Title: BMP 36:1

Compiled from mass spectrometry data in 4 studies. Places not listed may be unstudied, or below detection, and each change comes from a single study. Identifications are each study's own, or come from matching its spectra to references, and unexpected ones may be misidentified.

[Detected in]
- skeletal muscle (Homo sapiens) [1 study]
- heart left ventricle (Homo sapiens) [1 study]
- heart (Mus musculus) [1 study]
- brown adipose tissue (Mus musculus) [1 study]